Title: 4-Methyl-5-thiazoleethanol

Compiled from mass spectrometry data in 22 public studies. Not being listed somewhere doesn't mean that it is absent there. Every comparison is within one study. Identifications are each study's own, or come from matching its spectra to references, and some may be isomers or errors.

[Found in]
* feces (Homo sapiens); 3 studies
* grain (Oryza sativa); 2 studies
* seed (Amaranthus caudatus); 1 study
* seed (Amaranthus cruentus); 1 study
* seed (Amaranthus hypochondriacus); 1 study
* taproot (Beta vulgaris); 1 study
* cultured cells (Chaetoceros affinis); 1 study
* feces (Felis catus); 1 study
* cultured cells (Gephyrocapsa oceanica); 1 study
* blood plasma (Homo sapiens); 1 study
* seed (Medicago truncatula); 1 study
* cecal contents (Mus musculus); 1 study
* feces (Mus musculus); 1 study
* cultured cells (Pelagibacterales bacterium LSUCC0261); 1 study
* cecal content (Rattus norvegicus); 1 study
* cultured cells (Saccharomyces cerevisiae); 1 study
* feces (Sus scrofa); 1 study
* supragingival dental plaque (microbial community with Homo sapiens); 1 study

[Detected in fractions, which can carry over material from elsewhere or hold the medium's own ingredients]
* cultured cells, culture medium (Bifidobacterium longum); 1 study
* cultured cells, culture medium (Enterococcus faecalis); 1 study
* cultured cells, culture medium (Enterococcus faecium); 1 study
* cultured cells, culture medium (Escherichia coli); 1 study
* culture medium (Escherichia coli); 1 study
* HepaRG cells, culture medium (Homo sapiens); 1 study
* cultured cells, culture medium (Staphylococcus epidermidis); 1 study
* cultured cells, culture medium (Staphylococcus saprophyticus); 1 study
* coral reef seawater, dissolved organic matter (microbial community); 1 study

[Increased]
* cultured cells of the raphidophyte Heterosigma akashiwo CCMP2393; nitrogen stress vs nutrient replete: 2.2-fold (n=3)
* culture medium of human HepaRG cells; 10 µM tebufenpyrad vs DMSO control, 24 h: 4-fold (n=3)

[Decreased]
* cecal content of 7-week-old female C57BL/6 mice; Charles River (hyperparasitemia-susceptible) vs Jackson (resistant) vendor mice: 2.4-fold (n=6)
* mature unmilled grains of Asian rice (Oryza sativa) varieties; black rice varieties vs red rice varieties: 3.2-fold (n=24)